## Metabolites detected in brain tissue of C57BL/6 mice from the control group of a neural tube defect model

This study examined how maternal folate status and gut microbes relate to neural tube defects in mice. Mice were fed a low-folate or normal diet, and neural tube defects were induced by injecting pregnant dams with methotrexate, a folate antagonist, on embryonic day 7.5, with collection on embryonic day 13.5. This list covers brain tissue from the normal-diet, untreated group, extracted in methanol–water, derivatized with methoxyamine and BSTFA, and profiled by gas chromatography–mass spectrometry.

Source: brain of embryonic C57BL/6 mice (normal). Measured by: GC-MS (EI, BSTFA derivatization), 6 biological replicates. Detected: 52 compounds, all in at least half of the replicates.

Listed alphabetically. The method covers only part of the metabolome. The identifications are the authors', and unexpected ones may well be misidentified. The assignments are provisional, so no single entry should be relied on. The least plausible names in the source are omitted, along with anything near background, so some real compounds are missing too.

1,5-Anhydroglucitol; 2-Aminoadipic acid; 2-Hydroxybutyric acid; 2-Hydroxyglutaric acid; 3-Hydroxybutyric acid; 3-Phosphoglyceric acid; Adenine; Alanine; beta-Alanine; Citric acid; Creatinine; Docosahexaenoic acid; Ethanolamine; Fructose; Fumaric acid; GABA; Glucose; Glucose 6-phosphate; Glyceric acid; Glycerol; Glycerol 3-phosphate; Glycine; Hydroxyproline; Isoleucine; Lactic acid; Lignoceric acid; Linoleic acid; Malic acid.
MG 16:0; MG 18:0; MG 18:1; Myristic acid; N-Acetylaspartic acid; N-Acetylglucosamine; Oleic acid; Palmitic acid; Pantothenic acid; Phenylalanine; Phosphoethanolamine; Proline; Pyroglutamic acid; Ribose; Ribose 5-phosphate; Serine; Stearic acid; Succinic acid; Threonic acid; Threonine; Tyrosine; Uracil; Urea; Valine.

Neural metabolites such as N-acetylaspartic acid and GABA were detected, alongside amino acids, glycolytic and citric acid cycle intermediates, and free fatty acids including docosahexaenoic acid. Many of these were annotated from an untargeted library by spectral match, so individual identities are provisional.